== Glycineamideribotide ==

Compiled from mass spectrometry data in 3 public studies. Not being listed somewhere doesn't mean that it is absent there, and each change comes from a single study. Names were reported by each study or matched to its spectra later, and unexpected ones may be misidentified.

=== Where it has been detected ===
• cultured cells (Escherichia coli) — 2 studies
• HepG2 cells (Homo sapiens) — 1 study

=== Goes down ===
• Escherichia coli K-12 cells grown in shake flasks | stationary phase (3 d) vs exponential phase, on glucose | 2.8× (n=3)